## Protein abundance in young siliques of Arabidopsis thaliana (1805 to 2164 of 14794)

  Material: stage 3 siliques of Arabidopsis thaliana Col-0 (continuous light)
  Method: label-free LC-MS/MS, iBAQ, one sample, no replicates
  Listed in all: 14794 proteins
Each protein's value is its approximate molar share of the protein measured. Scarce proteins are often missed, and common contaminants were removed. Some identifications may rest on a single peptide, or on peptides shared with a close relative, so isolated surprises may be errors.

  JAL16 – Jacalin-related lectin 16 [O80735]	100 ppm
  ECT2 – YTH domain-containing protein ECT2 [Q9LJE5]	100 ppm
  HNL – Alpha-hydroxynitrile lyase [Q9LFT6]	100 ppm
  At1g09150 – (thale cress) hypothetical protein [AT1G09150]	100 ppm
  BAM3 – Beta-amylase 3, chloroplastic [O23553]	100 ppm
  PGM – Phosphoglycerate mutase-like protein [Q8GY96]	100 ppm
  At2g23090 – Uncharacterized protein At2g23090 [O64818]	100 ppm
  At5g21060 – Homoserine dehydrogenase [AT5G21060]	100 ppm
  CCD1 – Carotenoid 9,10(9',10')-cleavage dioxygenase 1 [O65572]	100 ppm
  At5g11810 – Uncharacterized protein [AT5G11810]	100 ppm
  PAP8 – Probable plastid-lipid-associated protein 8, chloroplastic [Q941D3]	99 ppm
  DAPB1 – 4-hydroxy-tetrahydrodipicolinate reductase 1, chloroplastic [O80574]	99 ppm
  BXL6 – Probable beta-D-xylosidase 6 [Q9LXA8]	99 ppm
  ITPK1 – Inositol-tetrakisphosphate 1-kinase 1 [Q9SBA5]	99 ppm
  NHL3 – NDR1/HIN1-like protein 3 [Q9FNH6]	99 ppm
  PHOS32 – Universal stress protein PHOS32 [Q8VYN9]	99 ppm
  At4g34290 – (thale cress) hypothetical protein [AT4G34290]	99 ppm
  ABCI6 – ABC transporter I family member 6, chloroplastic [Q9CAF5]	99 ppm
  CP12-2 – Calvin cycle protein CP12-2, chloroplastic [Q9LZP9]	99 ppm
  CYP51G1 – Sterol 14-demethylase [Q9SAA9]	99 ppm
  AKHSDH1 – Bifunctional aspartokinase/homoserine dehydrogenase 1, chloroplastic [Q9SA18]	99 ppm
  MPC1 – Mitochondrial pyruvate carrier 1 [Q949R9]	99 ppm
  PER64 – Peroxidase 64 [Q43872]	99 ppm
  At5g04420 – Acyl-CoA-binding domain-containing protein [AT5G04420]	99 ppm
  ENO3 – Cytosolic enolase 3 [Q9ZW34]	99 ppm
  At1g52730 – Serine-threonine kinase receptor-associated protein [AT1G52730]	98 ppm
  At1g61900 – Uncharacterized GPI-anchored protein At1g61900 [Q8GUI4]	98 ppm
  HISN4 – Imidazole glycerol phosphate synthase hisHF, chloroplastic [Q9SZ30]	98 ppm
  ADG2 – Glucose-1-phosphate adenylyltransferase large subunit 1, chloroplastic [P55229]	98 ppm
  MORF5 – Multiple organellar RNA editing factor 5, chloroplastic/mitochondrial [Q9C7Y2]	98 ppm
  FAR3 – Fatty acyl-CoA reductase 3 [Q93ZB9]	98 ppm
  CCaP2 – Cytosolic calcium-binding protein 2 [O65370]	98 ppm
  CSY2 – Citrate synthase 2, peroxisomal [Q9LXS6]	98 ppm
  CLPR3 – ATP-dependent Clp protease proteolytic subunit-related protein 3, chloroplastic [Q8L770]	98 ppm
  At1g65010 – Putative WEB family protein At1g65010, chloroplastic [F4I8B9]	98 ppm
  CAD5 – Cinnamyl alcohol dehydrogenase 5 [O49482]	98 ppm
  AGAL3 – Alpha-galactosidase 3 [Q8VXZ7]	98 ppm
  PAE2 – Proteasome subunit alpha type-5-B [Q42134]	98 ppm
  At1g75300 – At1g75300 [AT1G75300]	97 ppm
  At2g18770 – Signal recognition particle receptor subunit beta [AT2G18770]	97 ppm
  ALPHAC-AD – AP-2 complex subunit alpha-2 [Q8LPK4]	97 ppm
  SFR2 – Galactolipid galactosyltransferase SFR2, chloroplastic [Q93Y07]	97 ppm
  FTSZ1 – Cell division protein FtsZ homolog 1, chloroplastic [Q42545]	97 ppm
  MYH – Adenine DNA glycosylase [F4JRF4]	97 ppm
  At4g25900 – glucose-6-phosphate 1-epimerase [AT4G25900]	97 ppm
  CEQORH – Chloroplast envelope quinone oxidoreductase homolog [Q9SV68]	97 ppm
  GDPDL3 – Glycerophosphodiester phosphodiesterase GDPDL3 [Q9SZ11]	97 ppm
  MTN1 – 5'-methylthioadenosine nucleosidase [Q9T0I8]	97 ppm
  SCE1 – SUMO-conjugating enzyme SCE1 [Q42551]	97 ppm
  BDX – Protein BIIDXI [Q8LAR0]	96 ppm
  RPL26B – Large ribosomal subunit protein uL24y [Q9FJX2]	96 ppm
  SRP19 – Signal recognition particle 19 kDa protein [Q943Z6]	96 ppm
  NBP35 – Cytosolic Fe-S cluster assembly factor NBP35 [Q8H1Q2]	96 ppm
  RPL35 – Large ribosomal subunit protein bL35c [Q8VZ55]	96 ppm
  GRF5 – 14-3-3-like protein GF14 upsilon [P42645]	96 ppm
  SYP71 – Syntaxin-71 [Q9SF29]	96 ppm
  NAGK – Acetylglutamate kinase, chloroplastic [Q9SCL7]	95 ppm
  AXR4 – Protein AUXIN RESPONSE 4 [Q9FZ33]	95 ppm
  At5g58005 – Cytochrome c oxidase, subunit Vib family protein [AT5G58005]	95 ppm
  At4g13360 – 3-hydroxyisobutyryl-CoA hydrolase-like protein 3, mitochondrial [Q9T0K7]	95 ppm
  RAF1.1 – Rubisco accumulation factor 1.1, chloroplastic [Q9LKR8]	95 ppm
  SPS1 – Sucrose-phosphate synthase 1 [Q94BT0]	95 ppm
  AT1G20220	95 ppm
  PME44 – Probable pectinesterase/pectinesterase inhibitor 44 [Q9SMY7]	95 ppm
  CP31B – RNA-binding protein CP31B, chloroplastic [Q9FGS0]	95 ppm
  LIF2 – Heterogeneous nuclear ribonucleoprotein Q [Q9ASP6]	95 ppm
  At1g09870 – Multiple inositol polyphosphate phosphatase 1 [AT1G09870]	95 ppm
  SCL30A – Serine/arginine-rich SC35-like splicing factor SCL30A [Q9LHP2]	94 ppm
  PYR1 – Abscisic acid receptor PYR1 [O49686]	94 ppm
  AMI1 – Amidase 1 [Q9FR37]	94 ppm
  RLP51 – Receptor-like protein 51 [Q9SN38]	94 ppm
  At4g17480 – Alpha/beta-Hydrolases superfamily protein [AT4G17480]	94 ppm
  DDB1A – DNA damage-binding protein 1a [Q9M0V3]	94 ppm
  SPL3 – Squamosa promoter-binding-like protein 3 [P93015]	94 ppm
  CCT6A – T-complex protein 1 subunit zeta 1 [Q9M888]	94 ppm
  ALY4 – THO complex subunit 4D [Q6NQ72]	94 ppm
  PELPK1 – Protein PELPK1 [Q9LXB8]	94 ppm
  CYP19-2 – Peptidyl-prolyl cis-trans isomerase CYP19-2 [Q9SKQ0]	94 ppm
  CSN1 – COP9 signalosome complex subunit 1 [P45432]	94 ppm
  FBA4 – Fructose-bisphosphate aldolase 4, cytosolic [F4KGQ0]	94 ppm
  PER17 – Peroxidase 17 [Q9SJZ2]	93 ppm
  PAP6 – Plastid-lipid-associated protein 6, chloroplastic [Q9LW57]	93 ppm
  PAPP5 – Serine/threonine-protein phosphatase 5 [Q84XU2]	93 ppm
  SE – Serrate RNA effector molecule [Q9ZVD0]	93 ppm
  ATX1 – Copper transport protein ATX1 [Q94BT9]	93 ppm
  UBC14 – Ubiquitin-conjugating enzyme E2 14 [P42747]	93 ppm
  SCRL10 – Defensin-like protein 242 [P82629]	93 ppm
  FTSH11 – ATP-dependent zinc metalloprotease FTSH 11, chloroplastic/mitochondrial [Q9FGM0]	93 ppm
  AT5G08580	93 ppm
  JMJ30 – Lysine-specific demethylase JMJ30 [Q8RWR1]	93 ppm
  UAH – Ureidoglycolate hydrolase [Q8VXY9]	93 ppm
  DEGP1 – Protease Do-like 1, chloroplastic [O22609]	93 ppm
  LCR38 – Defensin-like protein 164 [P82753]	93 ppm
  LTA3 – Dihydrolipoyllysine-residue acetyltransferase component 1 of pyruvate dehydrogenase complex, mitochondrial [Q0WQF7]	93 ppm
  RABA1E – Ras-related protein RABA1e [O49513]	93 ppm
  At4g39680 – SAP domain-containing protein [AT4G39680]	93 ppm
  TMN11 – Transmembrane 9 superfamily member 11 [Q9FYQ8]	93 ppm
  At5g10730 – NAD(P)-binding domain-containing protein [AT5G10730]	93 ppm
  TUBB1 – Tubulin beta-1 chain [P12411]	93 ppm
  VIPP1 – Membrane-associated protein VIPP1, chloroplastic [O80796]	93 ppm
  At1g12380 – DUF7963 domain-containing protein [AT1G12380]	92 ppm
  CLB – Calcium-dependent lipid-binding protein [Q9LEX1]	92 ppm
  DIT2-1 – Dicarboxylate transporter 2.1, chloroplastic [Q9FMF7]	92 ppm
  TRX4 – Thioredoxin H4 [Q39239]	92 ppm
  At4g15790 – Uncharacterized protein [AT4G15790]	92 ppm
  CYP38 – Peptidyl-prolyl cis-trans isomerase CYP38, chloroplastic [Q9SSA5]	92 ppm
  At5g17530 – phosphoglucomutase (alpha-D-glucose-1,6-bisphosphate-dependent) [AT5G17530]	92 ppm
  RPS11B – Small ribosomal subunit protein uS17y [O65569]	92 ppm
  ABCI8 – Iron-sulfur cluster assembly SufBD family protein ABCI8, chloroplastic [Q9ZS97]	92 ppm
  AT4G09467	92 ppm
  OVA9 – Glutamine--tRNA ligase, cytoplasmic [Q8W4F3]	92 ppm
  At4g32105 – (thale cress) hypothetical protein [AT4G32105]	92 ppm
  At1g10580 – Pre-mRNA-processing factor 17 [AT1G10580]	92 ppm
  APP1 – Aminopeptidase P1 [F4JQH3]	92 ppm
  MPPalpha2 – Probable mitochondrial-processing peptidase subunit alpha-2, chloroplastic/mitochondrial [O04308]	92 ppm
  ALDH3H1 – Aldehyde dehydrogenase family 3 member H1 [Q70DU8]	92 ppm
  RPL35AB – Large ribosomal subunit protein eL33z [Q9FZH0]	91 ppm
  AT5G08540	91 ppm
  SBE2.2 – 1,4-alpha-glucan-branching enzyme 2-2, chloroplastic/amyloplastic [Q9LZS3]	91 ppm
  MIC60 – MICOS complex subunit MIC60, mitochondrial [Q9ASV5]	91 ppm
  At1g55160 – WAS/WASL-interacting family protein [AT1G55160]	91 ppm
  GLUTRBP – Glutamyl-tRNA reductase-binding protein, chloroplastic [Q9LU39]	91 ppm
  At1g78490 – CYP708A3 [AT1G78490]	91 ppm
  At5g49555 – Pyridine nucleotide-disulfide oxidoreductase domain-containing protein 2 [AT5G49555]	91 ppm
  At3g08943 – ARM repeat superfamily protein [AT3G08943]	91 ppm
  CBC2 – Serine/threonine-protein kinase 52 [Q9FGB1]	91 ppm
  BIG5 – Brefeldin A-inhibited guanine nucleotide-exchange protein 5 [F4IXW2]	91 ppm
  At1g14650 – Probable splicing factor 3A subunit 1 [Q8RXF1]	91 ppm
  IMPA3 – Importin subunit alpha-3 [O04294]	91 ppm
  IMDH3 – 3-isopropylmalate dehydrogenase 3, chloroplastic [Q9SA14]	91 ppm
  PDX12 – Pyridoxal 5'-phosphate synthase-like subunit PDX1.2 [Q9ZNR6]	91 ppm
  GSTF2 – Glutathione S-transferase F2 [P46422]	91 ppm
  SS1 – Starch synthase 1, chloroplastic/amyloplastic [Q9FNF2]	91 ppm
  AT3G09980	91 ppm
  AHASS1 – Acetolactate synthase small subunit 1, chloroplastic [Q93YZ7]	91 ppm
  RHD3 – Protein ROOT HAIR DEFECTIVE 3 [P93042]	91 ppm
  AT4G17100	90 ppm
  ALEU – Thiol protease aleurain [Q8H166]	90 ppm
  At1g52600 – Signal peptidase complex catalytic subunit SEC11 [AT1G52600]	90 ppm
  BASS2 – Sodium/pyruvate cotransporter BASS2, chloroplastic [Q1EBV7]	90 ppm
  NOP5-1 – Probable nucleolar protein 5-1 [O04658]	90 ppm
  TOC159 – Translocase of chloroplast 159, chloroplastic [O81283]	90 ppm
  FTSH5 – ATP-dependent zinc metalloprotease FTSH 5, chloroplastic [Q9FH02]	90 ppm
  GRXS17 – Monothiol glutaredoxin-S17 [Q9ZPH2]	90 ppm
  B''GAMMA – Probable serine/threonine protein phosphatase 2A regulatory subunit B''gamma [Q8VZQ4]	90 ppm
  At3g52990 – Pyruvate kinase [AT3G52990]	90 ppm
  At5g58030 – Trafficking protein particle complex subunit [AT5G58030]	90 ppm
  S-ACP-DES1 – Stearoyl-[acyl-carrier-protein] 9-desaturase 1, chloroplastic [Q9LF04]	90 ppm
  QCR7-1 – Cytochrome b-c1 complex subunit 7-1, mitochondrial [Q9SUU5]	90 ppm
  At1g47710 – Serpin-ZX [Q9S7T8]	89 ppm
  VHA-G2 – V-type proton ATPase subunit G2 [O82629]	89 ppm
  MAP1A – Methionine aminopeptidase 1A [Q9SLN5]	89 ppm
  ISS1 – Aromatic aminotransferase ISS1 [Q9C969]	89 ppm
  SVR3 – Putative elongation factor TypA-like SVR3, chloroplastic [F4K410]	89 ppm
  At5g37475 – Eukaryotic translation initiation factor 3 subunit J [AT5G37475]	89 ppm
  CDC5 – Cell division cycle 5-like protein [P92948]	89 ppm
  At1g04680 – Probable pectate lyase 1 [Q940Q1]	89 ppm
  NUDT1 – Nudix hydrolase 1 [Q9CA40]	89 ppm
  UBC13 – Ubiquitin-conjugating enzyme E2 13 [Q42541]	89 ppm
  At1g05350 – Ubiquitin-like modifier-activating enzyme 5 [O23034]	89 ppm
  BCA5 – Beta carbonic anhydrase 5, chloroplastic [Q94CE3]	89 ppm
  At2g25280 – Protein MEMO1 [AT2G25280]	89 ppm
  PLDDELTA – Phospholipase D delta [Q9C5Y0]	89 ppm
  OXP1 – 5-oxoprolinase 1 [Q9FIZ7]	89 ppm
  MDAR5 – Monodehydroascorbate reductase, chloroplastic/mitochondrial [P92947]	89 ppm
  At1g50380 – Prolyl endopeptidase [AT1G50380]	89 ppm
  PDIL5-4 – Protein disulfide-isomerase 5-4 [Q9T042]	89 ppm
  UBP2 – Ubiquitin carboxyl-terminal hydrolase 2 [Q8W4N3]	89 ppm
  PEX11E – Peroxisomal membrane protein 11E [Q84JW1]	89 ppm
  CHLH – Magnesium-chelatase subunit ChlH, chloroplastic [Q9FNB0]	88 ppm
  U2AF35A – Splicing factor U2af small subunit A [Q9S709]	88 ppm
  ACS – Acetyl-coenzyme A synthetase, chloroplastic/glyoxysomal [B9DGD6]	88 ppm
  GATA – Glutamyl-tRNA(Gln) amidotransferase subunit A, chloroplastic/mitochondrial [Q9LI77]	88 ppm
  P5CSB – Delta-1-pyrroline-5-carboxylate synthase B [P54888]	88 ppm
  SRP-54C – Signal recognition particle subunit SRP54 3 [P49967]	88 ppm
  BGLU40 – Beta-glucosidase 40 [Q9FZE0]	88 ppm
  G6PD6 – Glucose-6-phosphate 1-dehydrogenase 6, cytoplasmic [Q9FJI5]	88 ppm
  RAPTOR1 – Regulatory-associated protein of TOR 1 [Q93YQ1]	88 ppm
  At5g66720 – Probable protein phosphatase 2C 80 [Q9LVQ8]	88 ppm
  At4g26870 – Aspartate--tRNA ligase 1, cytoplasmic [Q8H104]	88 ppm
  At5g16450 – Putative 4-hydroxy-4-methyl-2-oxoglutarate aldolase 2 [Q9FFE0]	88 ppm
  PAF2 – Proteasome subunit alpha type-1-B [O23712]	88 ppm
  At5g57120 – Srp40 C-terminal domain-containing protein [AT5G57120]	88 ppm
  At5g53620 – DUF7725 domain-containing protein [AT5G53620]	88 ppm
  RPS21C – Small ribosomal subunit protein eS21y [Q3E902]	88 ppm
  At2g32580 – Transmembrane protein, putative (DUF1068) [AT2G32580]	88 ppm
  At5g13030 – Selenoprotein O [AT5G13030]	88 ppm
  STT3B – Dolichyl-diphosphooligosaccharide--protein glycosyltransferase subunit STT3B [Q9FX21]	88 ppm
  CLSC5 – Probable methyltransferase At1g29790 [Q8RWB7]	87 ppm
  At1g52670 – (thale cress) hypothetical protein [AT1G52670]	87 ppm
  At5g18420 – CCR4-NOT transcription complex subunit 11 [AT5G18420]	87 ppm
  EBS – Chromatin remodeling protein EBS [F4JL28]	87 ppm
  ABCF4 – ABC transporter F family member 4 [Q9M1H3]	87 ppm
  AL4 – PHD finger protein ALFIN-LIKE 4 [O81488]	87 ppm
  At3g53970 – Probable proteasome inhibitor [Q9M330]	87 ppm
  At2g44050 – 6,7-dimethyl-8-ribityllumazine synthase, chloroplastic [O80575]	87 ppm
  GLYK – D-glycerate 3-kinase, chloroplastic [Q944I4]	87 ppm
  AT5G22460	87 ppm
  At1g76140 – Prolyl endopeptidase [AT1G76140]	87 ppm
  PXM16 – Insulin-degrading enzyme-like 1, peroxisomal [O22941]	87 ppm
  WDL5 – Protein WVD2-like 5 [Q94C48]	87 ppm
  At1g01800 – NAD(P)-binding Rossmann-fold superfamily protein [AT1G01800]	86 ppm
  XTH9 – Xyloglucan endotransglucosylase/hydrolase protein 9 [Q8LDW9]	86 ppm
  EXL3 – Protein EXORDIUM-like 3 [Q9FHM9]	86 ppm
  At1g12010 – 1-aminocyclopropane-1-carboxylate oxidase 3 [O65378]	86 ppm
  XPO1 – Protein EXPORTIN 1A [Q9SMV6]	86 ppm
  At3g62310 – Probable pre-mRNA-splicing factor ATP-dependent RNA helicase DEAH2 [Q9LZQ9]	86 ppm
  At5g14590 – Isocitrate dehydrogenase [NADP], chloroplastic/mitochondrial [Q8LPJ5]	86 ppm
  ARF3 – ADP-ribosylation factor 3 [P40940]	86 ppm
  At4g34215 – Probable carbohydrate esterase At4g34215 [Q8L9J9]	86 ppm
  rpl33 – Large ribosomal subunit protein bL33c [P56796]	86 ppm
  SKP1B – SKP1-like protein 1B [Q9FHW7]	86 ppm
  RBP47B' – Polyadenylate-binding protein RBP47B' [Q8VXZ9]	86 ppm
  ATS1 – Glycerol-3-phosphate acyltransferase, chloroplastic [Q43307]	86 ppm
  AT5G36210	86 ppm
  TIC56 – Protein TIC 56, chloroplastic [Q7Y1W1]	86 ppm
  AT4G23820	86 ppm
  At4g27585 – Band 7 domain-containing protein [AT4G27585]	85 ppm
  CXE18 – Probable carboxylesterase 18 [Q9LT10]	85 ppm
  FOLD4 – Bifunctional protein FolD 4, chloroplastic [O65271]	85 ppm
  CAND1 – Cullin-associated NEDD8-dissociated protein 1 [Q8L5Y6]	85 ppm
  MSR2 – Protein MANNAN SYNTHESIS-RELATED 2 [Q0WPA5]	85 ppm
  PPOX2 – Protoporphyrinogen oxidase 2, chloroplastic/mitochondrial [Q8S9J1]	85 ppm
  SLY1 – SEC1 family transport protein SLY1 [Q9SL48]	85 ppm
  At2g24440 – (thale cress) hypothetical protein [AT2G24440]	85 ppm
  At1g63290 – Ribulose-phosphate 3-epimerase [AT1G63290]	85 ppm
  RPP0C – Large ribosomal subunit protein uL10x [P57691]	85 ppm
  STP12 – Sugar transport protein 12 [O65413]	85 ppm
  At3g60340 – Palmitoyl-protein thioesterase 1 [AT3G60340]	85 ppm
  EIF4B3 – Eukaryotic translation initiation factor 4B3 [Q9SZP8]	85 ppm
  MOS4 – Pre-mRNA-splicing factor SPF27 homolog [Q949S9]	85 ppm
  HACL – 2-hydroxyacyl-CoA lyase [Q9LF46]	85 ppm
  At5g04830 – (thale cress) hypothetical protein [AT5G04830]	85 ppm
  U2B'' – U2 small nuclear ribonucleoprotein B'' [O22922]	85 ppm
  CHY1 – 3-hydroxyisobutyryl-CoA hydrolase 1 [Q9LKJ1]	85 ppm
  At5g67630 – RuvB-like helicase [AT5G67630]	85 ppm
  DIT1 – Dicarboxylate transporter 1, chloroplastic [Q9LXV3]	84 ppm
  FLU – Protein FLUORESCENT IN BLUE LIGHT, chloroplastic [Q940U6]	84 ppm
  APY2 – Apyrase 2 [Q9SPM5]	84 ppm
  At3g13390 – (thale cress) hypothetical protein [AT3G13390]	84 ppm
  At1g29370 – GBF-interacting protein 1 N-terminal domain-containing protein [AT1G29370]	84 ppm
  At5g42570 – Endoplasmic reticulum transmembrane protein [AT5G42570]	84 ppm
  SSRP1 – FACT complex subunit SSRP1 [Q05153]	84 ppm
  BAM2 – Beta-amylase 2, chloroplastic [O65258]	84 ppm
  HDT4 – Histone deacetylase HDT4 [Q9M4T3]	84 ppm
  PCNA2 – Proliferating cell nuclear antigen 2 [Q9ZW35]	84 ppm
  ARP2 – Large ribosomal subunit protein uL3y [P22738]	84 ppm
  AP4M – AP-4 complex subunit mu [Q9SB50]	84 ppm
  RBG6 – Small ribosomal subunit protein mS86 [Q9FZ84]	83 ppm
  DHQS – 3-dehydroquinate synthase, chloroplastic [Q8VYV7]	83 ppm
  DMP2 – Protein DMP2 [Q9LVF1]	83 ppm
  At1g33810 – Uncharacterized protein [AT1G33810]	83 ppm
  AT4G30996	83 ppm
  TL17 – Thylakoid lumenal 17.4 kDa protein, chloroplastic [P81760]	83 ppm
  PCS1 – Glutathione gamma-glutamylcysteinyltransferase 1 [Q9S7Z3]	83 ppm
  UBA2A – UBP1-associated protein 2A [Q9LES2]	83 ppm
  At4g39150 – AT4g39150/T22F8_50 [AT4G39150]	83 ppm
  THA2 – Probable low-specificity L-threonine aldolase 2 [Q9FPH3]	83 ppm
  atpI – ATP synthase subunit a, chloroplastic [P56758]	83 ppm
  PAB5 – Polyadenylate-binding protein 5 [Q05196]	83 ppm
  PAE11 – Pectin acetylesterase 11 [Q9FH82]	83 ppm
  LACS6 – Long chain acyl-CoA synthetase 6, peroxisomal [Q8LPS1]	83 ppm
  MTX1 – Mitochondrial outer membrane import complex protein METAXIN [O64471]	83 ppm
  ABCF3 – ABC transporter F family member 3 [Q8H0V6]	83 ppm
  CLPT2 – ATP-dependent Clp protease ATP-binding subunit CLPT2, chloroplastic [Q8GW78]	82 ppm
  PYD1 – Dihydropyrimidine dehydrogenase (NADP(+)), chloroplastic [Q9LVI9]	82 ppm
  MAP65-2 – 65-kDa microtubule-associated protein 2 [Q8LEG3]	82 ppm
  DWF5 – 7-dehydrocholesterol reductase [Q9LDU6]	82 ppm
  PIP2-6 – Probable aquaporin PIP2-6 [Q9ZV07]	82 ppm
  MMT1 – Methionine S-methyltransferase [Q9LTB2]	82 ppm
  RABA4A – Ras-related protein RABA4a [Q9FJN8]	82 ppm
  LSM6A – Sm-like protein LSM6A [Q9M1Z3]	82 ppm
  PFK5 – ATP-dependent 6-phosphofructokinase 5, chloroplastic [Q8VYN6]	82 ppm
  RH53 – DEAD-box ATP-dependent RNA helicase 53, mitochondrial [Q9LUW5]	82 ppm
  At1g02816 – Uncharacterized protein [AT1G02816]	82 ppm
  RPL24C – Probable ribosome biogenesis protein RLP24 [O22165]	82 ppm
  TIM44-2 – Mitochondrial import inner membrane translocase subunit TIM44-2 [Q5XF06]	82 ppm
  RPL13AD – Large ribosomal subunit protein uL13w [Q9FKC0]	82 ppm
  GLU2 – Ferredoxin-dependent glutamate synthase 2, chloroplastic [Q9T0P4]	82 ppm
  NTRC – NADPH-dependent thioredoxin reductase 3 [O22229]	82 ppm
  GIF2 – GRF1-interacting factor 2 [Q9MAL9]	82 ppm
  At1g07360 – Zinc finger CCCH domain-containing protein 4 [Q9LNV5]	82 ppm
  MAP70.1 – Microtubule-associated protein 70-1 [Q9C9X0]	82 ppm
  AP1M2 – AP-1 complex subunit mu-2 [O22715]	82 ppm
  At3g05230 – Signal peptidase complex subunit 3A [Q9MA96]	82 ppm
  DSK2A – Ubiquitin domain-containing protein DSK2a [Q9SII9]	82 ppm
  MPK6 – Mitogen-activated protein kinase 6 [Q39026]	82 ppm
  At5g12110 – Elongation factor 1-beta 1 [Q84WM9]	81 ppm
  OVA6 – Proline--tRNA ligase, chloroplastic/mitochondrial [Q9FYR6]	81 ppm
  At5g23535 – (thale cress) hypothetical protein [AT5G23535]	81 ppm
  LACS8 – Long chain acyl-CoA synthetase 8 [Q9SJD4]	81 ppm
  At4g02340 – soluble epoxide hydrolase [AT4G02340]	81 ppm
  At1g74260 – Probable phosphoribosylformylglycinamidine synthase, chloroplastic/mitochondrial [Q9M8D3]	81 ppm
  PCBER1 – Phenylcoumaran benzylic ether reductase 1 [Q9T030]	81 ppm
  SEC24B – Protein transport protein SEC24 B [Q9M291]	81 ppm
  AVPL1 – Pyrophosphate-energized membrane proton pump 2 [Q56ZN6]	81 ppm
  PVA13 – Vesicle-associated protein 1-3 [Q84WW5]	81 ppm
  TIF3D1 – Eukaryotic translation initiation factor 3 subunit D [P56820]	81 ppm
  PSAG – Photosystem I reaction center subunit V, chloroplastic [Q9S7N7]	81 ppm
  At5g53140 – Probable protein phosphatase 2C 76 [Q94AT1]	81 ppm
  P5CSA – Delta-1-pyrroline-5-carboxylate synthase A [P54887]	81 ppm
  SKS2 – Monocopper oxidase-like protein SKS2 [Q9FHN6]	81 ppm
  PABN1 – Polyadenylate-binding protein 1 [Q93VI4]	81 ppm
  At2g47970 – NPL4-like protein 2 [O82264]	81 ppm
  PATL5 – Patellin-5 [Q9M0R2]	80 ppm
  At5g51950 – Uncharacterized protein At5g51950 [AT5G51950]	80 ppm
  At1g75170 – Sec14p-like phosphatidylinositol transfer family protein [AT1G75170]	80 ppm
  PEX4 – Protein PEROXIN-4 [Q8LGF7]	80 ppm
  DPE1 – 4-alpha-glucanotransferase DPE1, chloroplastic/amyloplastic [Q9LV91]	80 ppm
  SG1 – protein SLOW GREEN 1, chloroplastic [Q9LS48]	80 ppm
  AT4G10750	80 ppm
  PRL1 – Protein pleiotropic regulatory locus 1 [Q42384]	80 ppm
  At3g11800 – (thale cress) hypothetical protein [AT3G11800]	80 ppm
  RH6 – DEAD-box ATP-dependent RNA helicase 6 [Q94BV4]	80 ppm
  ISPD – 2-C-methyl-D-erythritol 4-phosphate cytidylyltransferase, chloroplastic [P69834]	80 ppm
  MIC10 – MICOS complex subunit MIC10 [Q8LAJ9]	80 ppm
  RGGA – RGG repeats nuclear RNA binding protein A [O23523]	80 ppm
  MS2 – 5-methyltetrahydropteroyltriglutamate--homocysteine methyltransferase 2 [Q9SRV5]	80 ppm
  COX6A – Cytochrome c oxidase subunit 6a, mitochondrial [Q9T070]	80 ppm
  GATB – Glutamyl-tRNA(Gln) amidotransferase subunit B, chloroplastic/mitochondrial [Q9FV81]	79 ppm
  PMK – Phosphomevalonate kinase, peroxisomal [Q9C6T1]	79 ppm
  PNP1 – Polyribonucleotide nucleotidyltransferase 1, chloroplastic [Q8GZQ3]	79 ppm
  SPT16 – FACT complex subunit SPT16 [O82491]	79 ppm
  NUP50A – Nuclear pore complex protein NUP50A [Q9C829]	79 ppm
  SHM2 – Serine hydroxymethyltransferase 2, mitochondrial [Q94C74]	79 ppm
  At4g05400 – At4g05400 [AT4G05400]	79 ppm
  CSP3 – Cold shock domain-containing protein 3 [Q94C69]	79 ppm
  CCR1 – Cinnamoyl-CoA reductase 1 [Q9S9N9]	79 ppm
  GNAT8 – GCN5-related N-acetyltransferase 8 [Q9ZV06]	79 ppm
  REM19 – B3 domain-containing protein REM19 [Q9XIB5]	79 ppm
  PUMY – Pseudouridine-5'-phosphate glycosidase [Q84K35]	79 ppm
  At5g19140 – (thale cress) hypothetical protein [AT5G19140]	79 ppm
  At5g65750 – 2-oxoglutarate dehydrogenase, E1 component [AT5G65750]	79 ppm
  At3g05900 – Uncharacterized protein [AT3G05900]	79 ppm
  EIF2A – Eukaryotic translation initiation factor 2 subunit alpha [Q9FE78]	78 ppm
  GLT1 – Glutamate synthase 1 [NADH], chloroplastic [Q9LV03]	78 ppm
  SOT16 – Cytosolic sulfotransferase 16 [Q9C9D0]	78 ppm
  At1g76810 – Translation initiation factor IF-2 like protein [AT1G76810]	78 ppm
  CPN60B3 – Chaperonin 60 subunit beta 3, chloroplastic [C0Z361]	78 ppm
  THIC – Phosphomethylpyrimidine synthase, chloroplastic [O82392]	78 ppm
  At3g26720 – Alpha-mannosidase At3g26720 [P94078]	78 ppm
  At3g28830 – Uncharacterized protein At3g28830 [AT3G28830]	78 ppm
  RPN9B – 26S proteasome non-ATPase regulatory subunit 13 homolog B [Q8GYA6]	78 ppm
  PLC2 – Phosphoinositide phospholipase C 2 [Q39033]	78 ppm
  RCE1 – NEDD8-conjugating enzyme Ubc12 [Q9SDY5]	78 ppm
  ATJ1 – Chaperone protein dnaJ 1, mitochondrial [Q38813]	78 ppm
  EMB2769 [AT3G13200]	78 ppm
  IAN9 – Immune-associated nucleotide-binding protein 9 [F4HT21]	78 ppm
  PUR5 – Phosphoribosylformylglycinamidine cyclo-ligase, chloroplastic [Q05728]	78 ppm
  SEC23B – Protein transport protein SEC23 B [Q8H0S3]	78 ppm
  BGAL10 – Beta-galactosidase 10 [Q9FN08]	78 ppm
  At3g04600 – Tryptophan--tRNA ligase, cytoplasmic [Q9SR15]	78 ppm
  At4g12340 – AT4g12340/T4C9_180 [AT4G12340]	78 ppm
  VHA-F – V-type proton ATPase subunit F [Q9ZQX4]	78 ppm
  At1g19880 – Regulator of chromosome condensation (RCC1) family protein [AT1G19880]	78 ppm
  GAE1 – UDP-glucuronate 4-epimerase 1 [Q9M0B6]	77 ppm
  ISU1 – Iron-sulfur cluster assembly protein 1 [O49627]	77 ppm
  RAD23A – Probable ubiquitin receptor RAD23a [Q84L32]	77 ppm
  GLDH – L-galactono-1,4-lactone dehydrogenase, mitochondrial [Q9SU56]	77 ppm
  At2g37500 – Arginine biosynthesis bifunctional protein ArgJ, chloroplastic [Q9ZUR7]	77 ppm